Title: Fructose 1,6-bisphosphate

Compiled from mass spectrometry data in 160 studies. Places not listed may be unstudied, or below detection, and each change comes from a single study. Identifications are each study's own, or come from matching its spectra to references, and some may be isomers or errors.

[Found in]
  brain (Mus musculus) | 6 studies
  liver (Mus musculus) | 6 studies
  heart (Mus musculus) | 6 studies
  blood (Homo sapiens) | 5 studies
  bone marrow-derived macrophages (Mus musculus) | 4 studies
  longissimus dorsi muscle (Ovis aries) | 4 studies
  cultured cells (Schizosaccharomyces pombe) | 3 studies
  leaf (Camellia sinensis) | 2 studies
  cultured cells (Candida glabrata) | 2 studies
  cultured cells (Chlamydomonas reinhardtii) | 2 studies
  cultured cells (Escherichia coli) | 2 studies
  saliva (Homo sapiens) | 2 studies
  cerebral cortex (Mus musculus) | 2 studies
  bone marrow-derived dendritic cells (Mus musculus) | 2 studies
  hippocampus (Mus musculus) | 2 studies
  RAW264.7 cells (Mus musculus) | 2 studies
  liver (Rattus norvegicus) | 2 studies
  salivary gland (Aedes aegypti) | 1 study
  cultured cells (Aeromonas veronii) | 1 study
  leaf (Avena sativa) | 1 study
  lung (Bos grunniens) | 1 study
  jejunum (Bos grunniens) | 1 study
  jejunum (Bos grunniens with Escherichia coli) | 1 study
  jejunum (Bos grunniens with Escherichia coli with Pediococcus pentosaceus) | 1 study
  young adult (Caenorhabditis elegans) | 1 study
  cultured cells (Candida albicans) | 1 study
  cultured cells (Chaetoceros affinis) | 1 study
  seed (Chenopodium quinoa) | 1 study
  Vero cells (Chlorocebus aethiops) | 1 study
  cultured cells (Chromochloris zofingiensis) | 1 study
  cultured cells (Comamonas testosteroni) | 1 study
  sperm (Crassostrea gigas) | 1 study
  oocytes (Crassostrea gigas) | 1 study
  intestinal contents (Cyprinus carpio) | 1 study
  mycelium (Cytospora chrysosperma) | 1 study
  mycelium (Diaporthe nobilis with Bacillus velezensis) | 1 study
  head (Drosophila melanogaster) | 1 study
  cultured cells (Enterococcus faecalis) | 1 study
  hepatopancreas (Eriocheir sinensis) | 1 study
  lung (Gallus gallus) | 1 study
  lung (Gallus gallus with Avian orthoavulavirus 1) | 1 study
  cultured cells (Gephyrocapsa oceanica) | 1 study
  trophozoites (Giardia duodenalis) | 1 study
  trophozoites (Giardia duodenalis with Giardia lamblia virus) | 1 study
  root (Glycine max) | 1 study
  cultured cells (Heterosigma akashiwo) | 1 study
  liver (Homo sapiens) | 1 study
  HONE-1 cells (Homo sapiens) | 1 study
  HL-60 cells (Homo sapiens) | 1 study
  myometrium (Homo sapiens) | 1 study
  colorectal tumor (Homo sapiens) | 1 study
  NCI-H28 cells (Homo sapiens) | 1 study
  brain organoids (Homo sapiens) | 1 study
  Huh7 cells (Homo sapiens) | 1 study
  H1792 cells (Homo sapiens) | 1 study
  HK-2 cells (Homo sapiens) | 1 study
  U2OS cells (Homo sapiens) | 1 study
  A549 cells (Homo sapiens) | 1 study
  HEK293 cells (Homo sapiens) | 1 study
  diabetic foot ulcer (Homo sapiens with Staphylococcus aureus) | 1 study
  AGS cells (Homo sapiens) | 1 study
  urine (Homo sapiens) | 1 study
  CD14+ monocytes (Homo sapiens) | 1 study
  kidney (Homo sapiens) | 1 study
  A2780/DDP cells (Homo sapiens) | 1 study
  iPSC-derived neurons (Homo sapiens) | 1 study
  ciPTEC cells (Homo sapiens) | 1 study
  HEK293T cells (Homo sapiens) | 1 study
  embryonic stem cells (Homo sapiens) | 1 study
  THP-1 cells (Homo sapiens) | 1 study
  MIA PaCa-2 cells (Homo sapiens) | 1 study
  SCC13 cells (Homo sapiens) | 1 study
  ciPTEC-14.4 cells (Homo sapiens) | 1 study
  activated T cells (Homo sapiens) | 1 study
  small cell lung cancer cells (Homo sapiens) | 1 study
  Lu-139 xenograft tumor (Homo sapiens with Mus musculus) | 1 study
  xenograft tumor (Homo sapiens with Mus musculus) | 1 study
  MDA-MB-231 cells (Homo sapiens) | 1 study
  regulatory T cells (Homo sapiens) | 1 study
  ascending aorta (Homo sapiens) | 1 study
  OVCAR-8 cells (Homo sapiens) | 1 study
  786-O cells (Homo sapiens) | 1 study
  red blood cells (Homo sapiens) | 1 study
  blood serum (Homo sapiens) | 1 study
  Panc 10.05 cells (Homo sapiens) | 1 study
  HepG2 cells (Homo sapiens) | 1 study
  cultured cells (Komagataella phaffii) | 1 study
  bud (Lycium barbarum) | 1 study
  anterior insular cortex (Macaca fascicularis) | 1 study
  parietal cortex (Macaca fascicularis) | 1 study
  primary visual cortex (Macaca fascicularis) | 1 study
  colon (Macaca fascicularis) | 1 study
  blood plasma (Mus musculus) | 1 study
  blood (Mus musculus) | 1 study
  placenta (Mus musculus) | 1 study
  dorsal skin (Mus musculus) | 1 study
  heart left ventricle (Mus musculus) | 1 study
  tumor-associated macrophages (Mus musculus) | 1 study
  4T1 tumor (Mus musculus) | 1 study
  gastrocnemius muscle (Mus musculus) | 1 study
  colorectal tumor (Mus musculus) | 1 study
  liver tumor (Mus musculus) | 1 study
  J2 macrophages (Mus musculus) | 1 study
  J2 macrophages (Mus musculus with Cowpox virus) | 1 study
  testis (Mus musculus) | 1 study
  liver (Oncorhynchus mykiss) | 1 study
  longissimus dorsi muscle (Oryctolagus cuniculus) | 1 study
  leaf sheath (Oryza sativa) | 1 study
  rhizome (Paris forrestii) | 1 study
  rhizome (Paris polyphylla) | 1 study
  rhizome (Paris polyphylla var. yunnanensis) | 1 study
  mycelium (Penicillium italicum) | 1 study
  fruiting body (Pleurotus geesteranus) | 1 study
  root (Prunus mume with Prunus persica) | 1 study
  root (Prunus mume) | 1 study
  stem (Prunus mume) | 1 study
  stem (Prunus mume with Prunus persica) | 1 study
  cultured cells (Prymnesium polylepis) | 1 study
  cultured cells (Pseudomonas aeruginosa) | 1 study
  esophagus (Rattus norvegicus) | 1 study
  kidney (Rattus norvegicus) | 1 study
  myocardium (Rattus norvegicus) | 1 study
  left ventricle (Rattus norvegicus) | 1 study
  INS-1 cells (Rattus norvegicus) | 1 study
  NRK-49F cells (Rattus norvegicus) | 1 study
  cultured cells (Saccharomyces cerevisiae) | 1 study
  cultured cells (Salmonella enterica) | 1 study
  leaf (Solanum habrochaites) | 1 study
  glandular trichome (Solanum habrochaites) | 1 study
  leaf (Solanum lycopersicum) | 1 study
  glandular trichome (Solanum lycopersicum) | 1 study
  biofilm (Staphylococcus aureus) | 1 study
  cultured cells (Staphylococcus aureus) | 1 study
  cultured cells (Streptococcus pneumoniae) | 1 study
  IPEC-J2 cells (Sus scrofa) | 1 study
  IPEC-J2 cells (Sus scrofa with Porcine epidemic diarrhea virus) | 1 study
  IPEC-J2 cells (Sus scrofa with Rotavirus A) | 1 study
  IPEC-J2 cells (Sus scrofa with Rotavirus A with Porcine epidemic diarrhea virus) | 1 study
  pupa (Telenomus remus) | 1 study
  cultured cells (Yarrowia lipolytica) | 1 study
  leaf (Zea mays) | 1 study

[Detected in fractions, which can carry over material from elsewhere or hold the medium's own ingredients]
  cultured cells, outer membrane vesicles (Escherichia coli) | 1 study
  SNU-368 cells, cytosol (Homo sapiens) | 1 study
  cultured cells, culture medium (Lacticaseibacillus rhamnosus) | 1 study
  cultured cells, outer membrane vesicles (Lactococcus lactis) | 1 study
  cultured cells, culture medium (Limosilactobacillus fermentum) | 1 study
  seawater, dissolved metabolites (Siderastrea siderea) | 1 study

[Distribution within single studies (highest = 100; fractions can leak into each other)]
  Homo sapiens: red blood cells 100, blood 80, blood plasma 1

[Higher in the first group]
  Newcastle disease virus infection (MOI 3, 24 h) vs mock [human A549 lung carcinoma cells]: 1.9-fold (n=5)
  creatine transporter knockout vs wild type, both LPS-stimulated in complete medium [LPS-stimulated bone marrow-derived dendritic cells of mice]: 2.4-fold (n=3)
  LPS (6 h) vs unstimulated [bone marrow-derived macrophages from male C57BL/6 mice, differentiated with L929-conditioned medium]: 6.8-fold (n=4)
  LPS (6 h) vs none, both IFN-γ-primed [bone marrow-derived macrophages from male C57BL/6 mice, differentiated with L929-conditioned medium]: 9.6-fold (n=4)
  immune complexes plus LPS vs immune complexes alone [bone marrow-derived macrophages from male C57BL/6 mice, differentiated with L929-conditioned medium]: 2.8-fold (n=4)
  Coxsackievirus A6 infection (5 dpi) vs uninfected [brain of ICR mice]: 1.9-fold (n=6)
  vip1-1 mutant vs wild type, both after 24 h growth [Chlamydomonas reinhardtii cells]: 5.3-fold (n=5)
  ssrA (tmRNA) deletion vs wild type [Aeromonas veronii C4 cells]: 2-fold (n=6)
  uric acid (6400 µmol/L, 48 h) vs MRS medium alone [conditioned MRS medium of Lacticaseibacillus rhamnosus M2b cultures]: 1.8-fold (n=6)
  vip1-1 mutant vs wild type, normal light [Chlamydomonas reinhardtii cells]: 5.6-fold (n=4)
  vip1-1 mutant vs wild type, both under high light [Chlamydomonas reinhardtii cells]: 5.1-fold (n=4)
  ASN2 deletion vs wild type [Candida glabrata cells cultured in DMEM for 3 h]: 4.8-fold (n=6)
  nitrogen stress vs nutrient replete [cultured cells of the haptophyte Prymnesium (Chrysochromulina) polylepis CCMP1757]: 4.6-fold (n=3)
  42 °C vs 37 °C, both on glucose [Escherichia coli K-12 cells grown in shake flasks]: 1.6-fold (n=3)
  stationary phase (1 d) vs exponential phase, on glucose [Escherichia coli K-12 cells grown in shake flasks]: 2.4-fold (n=3)
  stationary phase (3 d) vs exponential phase, on glucose [Escherichia coli K-12 cells grown in shake flasks]: 3.5-fold (n=3)
  OGDH CRISPRi knockdown (doxycycline 4 days) vs uninduced [primed human embryonic stem cells carrying doxycycline-inducible CRISPRi against OGDH]: 2.1-fold (n=6)
  cardiomyocyte-specific Zeb1 knockout vs Zeb1 fl/fl littermates [hearts of mice]: 15-fold (n=6)
  ccRCC tumour vs adjacent normal kidney [surgically resected human kidney tissue from clear cell renal cell carcinoma patients]: 6.8-fold (n=11)
  OsPep3 (10 µM, 24 h) vs mock, in wild type [leaf sheaths of 1-month-old Oryza sativa japonica cv. Zhonghua 11 plants]: 2-fold (n=5)
  NAMPT inhibitor FK866 (48 h) vs untreated [human small cell lung cancer cell lines (87-5, NCI-H209, Lu-139, MS-1)]: 58-fold (n=4)
  gastric epithelial Odc knockout vs wild type [gastric tissue of male C57BL/6 mice]: 2.9-fold (n=4)
  Giardiavirus-infected vs GLV-free WB trophozoites [Giardia duodenalis trophozoites]: 2.6-fold (n=3)
  GNE-617 (collected day 5) vs no inhibitor, both on niacin-free diet [Lu-139 small cell lung carcinoma xenograft tumours grown subcutaneously in NOG mice]: 6.2-fold (n=5)

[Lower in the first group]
  thoracic aortic aneurysm vs non-diseased aorta [surgically resected human ascending aorta tissue]: 5-fold (n=21)
  M-CSF vs GM-CSF differentiation (7 days) [bone marrow-derived macrophages of C57BL/6J mice]: 2.4-fold (n=6)
  14-day nutrient starvation vs 24 h growth, vip1-1 mutant [Chlamydomonas reinhardtii cells]: 4.3-fold (n=5)
  6400 µmol/L uric acid (48 h) vs plain MRS medium [conditioned MRS culture medium of Limosilactobacillus fermentum strain M5e grown anaerobically]: 3.7-fold (n=3)
  1 mM L-asparagine vs unsupplemented, both ASN2 deletion [Candida glabrata cells cultured in DMEM for 3 h]: 4.3-fold (n=6)
  0.02% glucose (starvation) vs 2% glucose [Schizosaccharomyces pombe 972 h- cells grown in EMM2 minimal medium]: 180-fold (n=3)
  0.03% glucose vs 2% glucose [Schizosaccharomyces pombe 972 h- cells grown in EMM2 minimal medium]: 79-fold (n=3)
  0.04% glucose vs 2% glucose [Schizosaccharomyces pombe 972 h- cells grown in EMM2 minimal medium]: 29-fold (n=3)
  0.08% glucose vs 2% glucose [Schizosaccharomyces pombe 972 h- cells grown in EMM2 minimal medium]: 2.6-fold (n=3)
  0.1% glucose vs 2% glucose [Schizosaccharomyces pombe 972 h- cells grown in EMM2 minimal medium]: 2.3-fold (n=3)
  ATP16 deletion vs wild type [Candida albicans SC5314-derived cells grown in YNB + 2% glucose for 12 h]: 2-fold (n=6)
  ATP16 deletion vs ATP16-complemented strain [Candida albicans SC5314-derived cells grown in YNB + 2% glucose for 12 h]: 2.6-fold (n=6)
  tylosin-selected macrolide-resistant strain vs sensitive parent strain [Streptococcus suis ATCC 700794 cells grown in Todd-Hewitt broth to exponential phase]: 2.3-fold (n=6)
  Cox10 knockout vs Cox10 floxed control [cultured CD31+ lung endothelial cells isolated from Cox10 floxed mice]: 19-fold (n=3, technical repeats)
  Prunus mume rootstock vs Prunus persica rootstock [root graft interface of Prunus mume 'Longyan' grafted plants]: 13-fold (n=6)

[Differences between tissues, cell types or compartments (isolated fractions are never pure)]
  liver vs dorsal skin, both after ethanol alone [Mus musculus]: 2.4-fold higher (n=3)
  red blood cells vs plasma [Homo sapiens]: 510-fold higher (n=3)
  red blood cell fraction vs plasma [Homo sapiens]: 1400-fold higher (n=4)